## Metabolite differences between expanding xylem and cambium in aspen (Populus tremula) stems

Tangential cryosections from stems of mature aspen trees of a single clone were assigned to anatomical zones. Sections of expanding xylem, where newly formed cells enlarge before building secondary walls, were compared with sections of the cambium, the dividing layer that produces them. Metabolites were profiled by reversed-phase liquid chromatography-mass spectrometry in positive ion mode.

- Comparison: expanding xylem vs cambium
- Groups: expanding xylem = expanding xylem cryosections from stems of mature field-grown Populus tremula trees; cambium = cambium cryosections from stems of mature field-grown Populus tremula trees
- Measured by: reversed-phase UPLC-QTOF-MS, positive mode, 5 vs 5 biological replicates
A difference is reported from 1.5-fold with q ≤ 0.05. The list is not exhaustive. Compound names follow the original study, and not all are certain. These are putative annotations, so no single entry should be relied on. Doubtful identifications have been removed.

Of 48 compounds compared, 3 were higher and 7 lower in “expanding xylem” than in “cambium”.

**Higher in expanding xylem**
- DGDG 18:2_18:2  5×, 5/5 agree
- PE 18:2_18:2  2.9×, 5/5 agree
- DGDG 18:2_18:3  2.2×, 5/5 agree

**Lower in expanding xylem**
- Benzoyl glucose  88×, 5/5 agree
- HCH-salicortin  26×, 5/5 agree
- Salicortin  11×, 5/5 agree
- Salicyloylsalicin  5.8×, 5/5 agree
- Grandidentoside  4.8×, 5/5 agree
- Tremulacin  2.8×, 5/5 agree
- Salicin  2.3×, 5/5 agree

Salicinoids and related benzoate conjugates, including salicortin, HCH-salicortin, tremulacin, grandidentoside and benzoyl glucose, are lower in expanding xylem than in cambium, continuing their decline inward from the bark. Galactolipids and a PE species are higher, in keeping with membrane growth in enlarging cells.